Metabolites detected in whole Aβ-expressing Caenorhabditis elegans (strain CL4176) by positive-mode reverse-phase LC-MS/MS

CL4176 is a transgenic C. elegans strain that carries human Aβ1–42 in its body wall muscle under temperature-inducible control. Raising the temperature from 16 °C to 25 °C switches on Aβ1–42 expression, and the worms then become progressively paralysed. Synchronized larvae were grown with or without 3,4-dihydroxybenzaldehyde, a phenolic compound from the orchid Gastrodia elata, before the temperature shift, and were then harvested whole for metabolite extraction. This list combines the compounds identified in treated and untreated worms together.

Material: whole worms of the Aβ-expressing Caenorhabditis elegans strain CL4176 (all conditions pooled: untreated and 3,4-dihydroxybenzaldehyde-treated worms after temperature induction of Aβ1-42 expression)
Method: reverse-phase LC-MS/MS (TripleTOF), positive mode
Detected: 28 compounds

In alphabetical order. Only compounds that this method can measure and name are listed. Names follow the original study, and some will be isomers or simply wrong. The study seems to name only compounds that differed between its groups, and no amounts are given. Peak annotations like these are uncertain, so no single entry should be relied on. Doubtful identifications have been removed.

2-Aminoadipic acid
Acetylglycine
Biotin
CAR 18:1
CAR 4:0
CAR 5:0
CAR 8:0
Carnitine
Cytosine
Gln-Gly
Glu-Met
Gly-Gln
LPC 16:0
LPC 20:0
LPC 20:2
LPC 20:3
LPC 20:4
LPE 16:0
LPE P-18:1
Met-Glu
Ornithine
PC 18:1_18:1
Phosphocholine
Pro-Asn
Pro-Asp
Putrescine
S-Adenosylmethionine
SPH 17:1;O2

The identifications include acylcarnitines, lysophosphatidylcholines and lysophosphatidylethanolamines, and the polyamine-pathway metabolites ornithine and putrescine. The 17-carbon sphingoid base matches the C17 sphingoid bases typical of nematodes. The worms were fed bacteria, so some small molecules such as biotin may partly come from the gut contents.